Positive-ion metabolite profile of plasma from rats on a standard basal diet

Blood plasma was taken from male Sprague-Dawley rats kept for 10 weeks on a basal chow diet with distilled water. These rats were the control group in a study of diet-induced metabolic disorder. Metabolites were extracted with cold methanol and measured by untargeted reverse-phase LC-MS in positive ion mode.

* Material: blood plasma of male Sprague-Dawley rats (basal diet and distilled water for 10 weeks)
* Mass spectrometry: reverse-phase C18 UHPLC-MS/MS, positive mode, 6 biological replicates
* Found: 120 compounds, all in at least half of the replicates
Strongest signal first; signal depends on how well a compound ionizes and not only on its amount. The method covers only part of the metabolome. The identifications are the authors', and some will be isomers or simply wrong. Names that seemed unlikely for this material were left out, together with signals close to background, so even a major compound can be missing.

* LPC 16:0
* LPC 18:2
* LPC 20:4
* LPC 18:1
* PC 16:0_20:4
* Phenylalanine
* CAR 2:0
* Choline
* LPC 22:6
* LPC 17:0
* LPC 16:1
* Creatine
* Carnitine
* PC 16:0_20:3
* Methionine
* PC 18:1_20:5
* LPC 20:2
* SM 34:1;O2
* Proline
* LPC O-16:0
* LPC 15:0
* LPC 14:0
* Methionine sulfoxide
* Glycerophosphocholine
* LPC 20:3
* Arginine
* LPC 22:5
* LPE 20:4
* CAR 4:0
* CAR 16:0
* LPC P-16:0
* CAR 3:0
* CAR 18:1
* Indole-3-propionic acid
* FA 22:6
* Nicotinamide
* MG 18:0
* LPE 16:0
* Pipecolic acid
* Isovalerylcarnitine
* LPE 18:2
* Spermidine
* Creatinine
* LPC 18:3
* LPC 22:4
* CAR 18:2
* LPE 22:6
* Retinol
* FA 22:5
* 12-Ketolithocholic acid
* LPC O-18:0
* EPA
* CAR 14:0
* Sphingosine
* CAR 16:1
* gamma-Glu-Leu
* Histidine
* Deoxycarnitine
* Glutamic acid
* Kynurenine
* CAR 14:1
* 3-Methylhistidine
* FA 22:4
* CAR 20:4
* alpha-Linolenic acid
* CAR 18:0
* CAR 6:0
* CAR 4:0;OH
* 4-Hydroxyproline
* CAR 12:0
* Cytidine
* 1-Methylxanthine
* Urocanic acid
* Asparagine
* Thymidine
* Corticosterone
* Indole-3-acetic acid
* CAR 10:1
* MG 18:1
* gamma-Glu-Phe
* N6,N6,N6-Trimethyllysine
* LPE 22:5
* CAR 14:2
* Sphinganine
* CAR 8:0
* CAR 10:0
* 11-Dehydrocorticosterone
* 3-Hydroxyisovalerylcarnitine
* FA 20:3
* gamma-Glu-Met
* gamma-Glu-Ala
* gamma-Glu-Val
* 4-Guanidinobutanoic acid
* ADMA
* CAR 12:1
* 12-Ketochenodeoxycholic acid
* 3-Aminoisobutyric acid
* Pro-Ile
* gamma-Glu-Tyr
* Guanidoacetic acid
* Taurodeoxycholic acid
* Pro-Hyp
* 5'-Methylthioadenosine
* Homoarginine
* Kynurenic acid
* Phe-Gly
* Pro-Tyr
* Spermine
* N-Acetyllysine
* Orotic acid
* 2-Oxoadipic acid
* 1-Methyladenosine
* N1-Acetylspermidine
* gamma-Glu-Gly
* 4-Pyridoxic acid
* Val-Gln
* N2,N2-Dimethylguanosine
* Val-Met
* Phe-Phe
* 5-Hydroxylysine

Lysophosphatidylcholines dominate, led by LPC 16:0, followed by PC 16:0_20:4, phenylalanine, acetylcarnitine, choline and creatine. A broad series of short- to long-chain acylcarnitines is detected alongside free carnitine. Untargeted signal depends on ionisation efficiency, so ranks across chemical classes are not concentrations.